== Polar metabolites in shoots of Lotus tenuis var. La Esmeralda under gradual salinity ==

Lotus tenuis (narrow-leaf bird's-foot trefoil) is a forage legume cultivated on lowland and often saline grasslands. Soil-grown plants had NaCl added to their irrigation in steps of 50, 100 and 150 mM at 4-day intervals from day 8, and were compared with untreated plants after 32 days. Whole shoots were pooled and extracted, and their polar metabolites were analysed by GC-TOF-MS.

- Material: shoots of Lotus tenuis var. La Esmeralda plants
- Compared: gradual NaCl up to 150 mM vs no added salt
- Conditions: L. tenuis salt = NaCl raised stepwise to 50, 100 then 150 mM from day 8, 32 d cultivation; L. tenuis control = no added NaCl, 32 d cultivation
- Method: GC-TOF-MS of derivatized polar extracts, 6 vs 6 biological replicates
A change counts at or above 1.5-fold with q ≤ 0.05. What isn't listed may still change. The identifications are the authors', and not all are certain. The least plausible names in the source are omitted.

Of 39 compounds tested, 4 were higher and 7 lower in “L. tenuis salt” than in “L. tenuis control”.

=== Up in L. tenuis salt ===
name	fold_change
Glycerophosphoglycerol	3×
Trehalose	2.6×
4-O-Methyl-myo-inositol	2.3×
Glyceric acid	1.8×

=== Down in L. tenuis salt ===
molecule	fold_change
Fumaric acid	2.9×
Succinic acid	2.6×
4-Hydroxycinnamic acid	2.3×
Glutamic acid	2.2×
Malonic acid	2×
2-Isopropylmalic acid	1.7×
beta-Alanine	1.6×

Relatively few compounds shift here. Glycerophosphoglycerol, trehalose and ononitol go up, while fumaric, succinic, malonic and 4-hydroxycinnamic acid and glutamic acid go down.